Trimethylamine N-oxide

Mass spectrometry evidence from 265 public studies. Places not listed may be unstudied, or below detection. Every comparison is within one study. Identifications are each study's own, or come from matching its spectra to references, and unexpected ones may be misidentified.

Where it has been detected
blood serum (Mus musculus)  35 studies
blood serum (Homo sapiens)  33 studies
blood plasma (Homo sapiens)  32 studies
feces (Mus musculus)  17 studies
blood serum (Rattus norvegicus)  13 studies
feces (Homo sapiens)  10 studies
blood plasma (Mus musculus)  10 studies
liver (Mus musculus)  10 studies
urine (Homo sapiens)  9 studies
cecal contents (Mus musculus)  4 studies
heart (Mus musculus)  4 studies
blood serum (Bos taurus)  3 studies
rumen fluid (Bos taurus)  2 studies
milk (Bos taurus)  2 studies
blood plasma (Bos taurus)  2 studies
liver (Eleutheronema tetradactylum)  2 studies
blood serum (Gallus gallus)  2 studies
saliva (Homo sapiens)  2 studies
breast milk (Homo sapiens)  2 studies
intestinal contents (Larimichthys crocea)  2 studies
lung (Mus musculus)  2 studies
colon contents (Mus musculus)  2 studies
gastrocnemius muscle (Mus musculus)  2 studies
quadriceps muscle (Mus musculus)  2 studies
brain (Mus musculus)  2 studies
blood serum (Ovis aries)  2 studies
cecal contents (Rattus norvegicus)  2 studies
liver (Rattus norvegicus)  2 studies
feces (Andrias davidianus)  1 study
body wall (Apostichopus japonicus)  1 study
liver (Bos grunniens)  1 study
rumen epithelium (Bos taurus)  1 study
rectal contents (Bos taurus)  1 study
jejunal contents (Bos taurus)  1 study
copepodite (Calanus helgolandicus with Calanus finmarchicus)  1 study
blood serum (Canis lupus familiaris)  1 study
blood plasma (Capra hircus)  1 study
rumen fluid (Capra hircus)  1 study
blood serum (Capra hircus)  1 study
intestinal contents (Cyprinus carpio)  1 study
larva (Danio rerio)  1 study
intestine (Eleutheronema tetradactylum)  1 study
epidermis (Epinephelus fuscoguttatus x Epinephelus lanceolatus)  1 study
blood serum (Felis catus)  1 study
feces (Felis catus)  1 study
blood plasma (Gallus gallus)  1 study
blood plasma (Gallus gallus with Mycoplasma synoviae)  1 study
liver (Homo sapiens)  1 study
colostrum (Homo sapiens)  1 study
left atrial appendage (Homo sapiens)  1 study
synovial fluid (Homo sapiens)  1 study
tear fluid (Homo sapiens)  1 study
kidney (Homo sapiens)  1 study
vitreous humor (Homo sapiens)  1 study
bronchial epithelial lining fluid (Homo sapiens)  1 study
nasal lavage fluid (Homo sapiens)  1 study
sputum (Homo sapiens)  1 study
Ramos cells (Homo sapiens)  1 study
skin (Homo sapiens)  1 study
patient-derived xenograft tumor (Homo sapiens with Mus musculus)  1 study
breast tumor (Homo sapiens)  1 study
meconium (Homo sapiens)  1 study
oropharynx (Homo sapiens)  1 study
glioblastoma xenograft (Homo sapiens with Mus musculus)  1 study
pancreas (Homo sapiens)  1 study
ISE6 cells (Ixodes scapularis)  1 study
ISE6 cells (Ixodes scapularis with Anaplasma phagocytophilum)  1 study
ISE6 cells (Ixodes scapularis with Borrelia burgdorferi)  1 study
ISE6 cells (Ixodes scapularis with Rickettsia buchneri)  1 study
hemolymph plasma (Litopenaeus vannamei with Vibrio parahaemolyticus)  1 study
colon (Macaca fascicularis)  1 study
hemolymph (Macrobrachium rosenbergii)  1 study
hepatopancreas (Macrobrachium rosenbergii)  1 study
intestinal contents (Micropterus salmoides)  1 study
feces (Mus musculus with Romboutsia ilealis)  1 study
lung (Mus musculus with Aspergillus fumigatus)  1 study
colon (Mus musculus)  1 study
feces (Mus musculus with Rhizopus microsporus)  1 study
intestinal contents (Mus musculus)  1 study
feces (Mus musculus with Saccharomyces boulardii)  1 study
left ventricle (Mus musculus)  1 study
subcutaneous adipose tissue (Mus musculus)  1 study
colonic contents (Mus musculus)  1 study
gut contents (Mus musculus)  1 study
stomach (Mus musculus)  1 study
kidney (Mus musculus)  1 study
epididymal white adipose tissue (Mus musculus)  1 study
skeletal muscle (Mus musculus)  1 study
visceral white adipose tissue (Mus musculus)  1 study
prostate (Mus musculus)  1 study
placenta (Mus musculus)  1 study
fetal serum (Mus musculus)  1 study
cerebral cortex (Mus musculus)  1 study
striatum (Mus musculus)  1 study
blood plasma (Oryctolagus cuniculus)  1 study
rumen fluid (Ovis aries)  1 study
blood plasma (Rattus norvegicus)  1 study
feces (Rattus norvegicus)  1 study
colon (Rattus norvegicus)  1 study
urine (Rattus norvegicus)  1 study
left ventricle (Rattus norvegicus)  1 study
feces (Rhinolophus ferrumequinum)  1 study
gill (Scapharca subcrenata)  1 study
intestine (Seriola dumerili)  1 study
blood serum (Sus scrofa)  1 study
feces (Sus scrofa)  1 study
cecal content (Sus scrofa)  1 study
blood plasma (Sus scrofa)  1 study
cervix (Sus scrofa)  1 study
milk (Sus scrofa)  1 study
heart (Sus scrofa)  1 study
feces (Trachemys scripta elegans)  1 study
semen (Tursiops truncatus)  1 study
seminal plasma (Tursiops truncatus)  1 study
supragingival dental plaque (microbial community with Homo sapiens)  1 study

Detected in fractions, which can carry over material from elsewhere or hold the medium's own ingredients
duodenum, mucus (Camelus bactrianus)  1 study
jejunum, mucus (Camelus bactrianus)  1 study
ileum, mucus (Camelus bactrianus)  1 study
cultured cells, culture medium (Gardnerella vaginalis)  1 study
urine, extracellular vesicles (Homo sapiens)  1 study
Ect1/E6E7 cells, culture medium (Homo sapiens)  1 study
Ect1/E6E7 cells, culture medium (Homo sapiens with Gardnerella vaginalis)  1 study
End1/E6E7 cells, culture medium (Homo sapiens)  1 study
VK2/E6E7 cells, culture medium (Homo sapiens with Gardnerella vaginalis)  1 study
HepG2 cells, culture medium (Homo sapiens)  1 study
cultured cells, culture medium (Lactobacillus crispatus)  1 study
cultured cells, culture medium (Morganella morganii)  1 study
cultured cells, culture medium (Proteus mirabilis)  1 study

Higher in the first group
human blood plasma | hepatocellular carcinoma vs healthy donors | 1.7-fold (n=35)
blood serum of male mice on a 60% high-fat diet | ApcMin/+ vs wild type, both on a high-fat diet | 6.3-fold (n=6)
venous blood serum of healthy adult men | natural bodybuilders vs untrained men, at rest | 2-fold (n=7)
human serum | chronic kidney disease vs healthy | 3.9-fold (n=9)
blood serum of adults | end-stage renal disease vs healthy | 29-fold (n=68)
mid-brain segment including basal ganglia of C57BL/6 mice | postnatal day 56 vs postnatal day 21, vehicle-treated | 2.8-fold (n=6)
feces of female C57BL/6J mice | antibiotic treatment vs untreated | 1.7-fold (n=8)
intestinal contents of largemouth bass (Micropterus salmoides) | high-fat diet vs control diet | 5-fold (n=6)
liver of male C57BL/6J mice | carbon tetrachloride-induced acute liver injury vs olive oil control | 3.1-fold (n=7)
right hepatic lobe of mice | low-dose etomidate vs control | 11-fold (n=5)
right hepatic lobe of mice | high-dose etomidate vs control | 18-fold (n=5)
dorsolateral prostate lobes of 24-week-old FVB mice | Hi-MYC vs wild type, both on high-fat diet | 1.6-fold (n=6)
abdominal subcutaneous adipose tissue of C57BL/6J mice | high-fat diet vs normal diet, both with vehicle | 6.9-fold (n=6)
urine of Sprague-Dawley rats | cigarette smoke exposure vs none, 9 weeks | 1.7-fold (n=10)

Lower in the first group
EDTA blood plasma of adults | acute GvHD onset vs no GvHD, both after allogeneic stem cell transplant | 7.8-fold (n=12)
EDTA blood plasma of adults | transplant recipients at acute GvHD onset vs healthy sibling donors | 8-fold (n=12)
blood serum of LPS-treated mice | high-fat diet vs normal diet, both with LPS | 20-fold (n=6)
blood serum of adult male C57BL/6J mice | high-fat diet vs standard diet, wild type | 6.9-fold (n=4)
blood serum of adult male C57BL/6J mice | high-fat diet vs standard diet, NQO1 transgenic | 6.7-fold (n=5)
human blood serum | liver cirrhosis vs healthy | 3.2-fold (n=26)
serum of adults | pulmonary tuberculosis with type 2 diabetes vs healthy | 5.7-fold (n=13)
blood serum of adult women | breast cancer vs healthy controls | 1.6-fold (n=27)
epididymal white adipose tissue of adult male C57BL/6J mice | high-fat diet vs standard diet, NQO1 transgenic | 9.1-fold (n=5)
hearts of 15-week-old male FVB mice | ErbB2 knock-in plus ERRα knockout vs ErbB2 knock-in alone | 1.9-fold (n=8)
liver of male C57BL/6J mice | Malus hupehensis leaf extract (1.68 g/kg, 10 days) vs saline, both with carbon tetrachloride-induced liver injury | 2.4-fold (n=7)
liver of mice | high-fat diet vs control diet | 5.3-fold (n=3)
liver of adult male C57BL/6J mice | high-fat diet vs standard diet, wild type | 7.5-fold (n=5)
liver of adult male C57BL/6J mice | high-fat diet vs standard diet, NQO1 transgenic | 13-fold (n=5)
liver of C57BL/6 mice | high-fat high-sucrose diet vs low-fat low-sucrose diet | 2-fold (n=8)
lung tissue of mice | LPS-induced acute lung injury vs PBS | 2.7-fold (n=10)
lung of female ApoE-/- mice | cigarette smoke vs filtered air, 6 months | 1.8-fold (n=9)
skeletal muscle of adult male C57BL/6J mice | high-fat diet vs standard diet, wild type | 3.4-fold (n=5)
skeletal muscle of adult male C57BL/6J mice | high-fat diet vs standard diet, NQO1 transgenic | 5.5-fold (n=5)
skin biopsies from the lower leg of older human adults | acute wound edge day 1 vs unwounded skin | 2-fold (n=13)
skin biopsies from the lower leg of older human adults | acute wound edge day 7 vs unwounded skin | 2.1-fold (n=13)
urine (spot and 24-h) of adults in an inpatient feeding trial | ultra-processed diet vs unprocessed diet (2 weeks each, crossover) | 1.8-fold (n=20)
visceral white adipose tissue of adult male C57BL/6J mice | high-fat diet vs standard diet, wild type | 2.9-fold (n=5)
visceral white adipose tissue of adult male C57BL/6J mice | high-fat diet vs standard diet, NQO1 transgenic | 6.9-fold (n=5)